## Annotated specialized metabolites in young rosette leaves of wild Espeletia from the páramos of Boyacá, Colombia

Young rosette leaves of many wild Espeletia species and hybrids were collected in the páramos of Boyacá, Colombia, and dried in silica gel. Ethanol–water extracts were profiled by reverse-phase liquid chromatography with high-resolution mass spectrometry in negative mode. Compounds were annotated against a library of structures reported from the Espeletiinae and the wider Asteraceae. Espeletia, the frailejones, is a rapid Andean radiation of giant rosette plants.

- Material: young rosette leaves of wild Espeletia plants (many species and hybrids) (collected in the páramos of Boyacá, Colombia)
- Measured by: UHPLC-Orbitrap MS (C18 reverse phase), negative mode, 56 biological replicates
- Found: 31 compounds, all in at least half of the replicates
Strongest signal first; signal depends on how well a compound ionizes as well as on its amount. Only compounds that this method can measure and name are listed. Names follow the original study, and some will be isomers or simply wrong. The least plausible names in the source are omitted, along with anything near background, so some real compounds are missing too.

1. 3-O-Methylquercetin
2. Tricaffeoylaltraric acid (tentative)
3. Isochlorogenic acid B
4. Quercetin
5. 3,5-Dicaffeoylquinic acid
6. Hesperetin
7. ent-12-Hydroxy-kaura-9(11),16-dien-18-oic acid
8. Grandiflorenic acid
9. Pinobanksin
10. Dicaffeoylaltraric acid
11. ent-12-Oxo-kaura-9(11),16-dien-18-oic acid
12. Quinic acid
13. 1,3-Dicaffeoylquinic acid
14. Isorhamnetin 3-O-glucoside
15. Protocatechuic acid
16. Kaurenoic acid
17. 4,5-Dicaffeoylquinic acid
18. ent-15alpha-Acetoxy-kaur-16-en-19-oic acid
19. Hyperoside
20. Quercetin 3,4'-diglucoside
21. Grandiflorolic acid
22. 6''-Caffeoylhyperin
23. ent-15-Isovaleroxy-kaur-16-en-19-oic acid
24. 3-Caffeoylquinic acid
25. Kaempferol
26. ent-15-Senecioxy-kaur-16-en-19-oic acid
27. ent-16alpha-Hydroxy-kauran-19-oic acid
28. Quercitrin
29. 4-Hydroxycinnamic acid
30. Quercetin 3-arabinoside
31. Rutin

The most intense annotated signals are flavonoid aglycones, led by 3-O-methylquercetin, together with quercetin and hesperetin, and caffeic acid esters of quinic and altraric acid. Kaurane-type diterpenoid acids such as grandiflorenic and kaurenoic acid, typical of Espeletia, appear further down.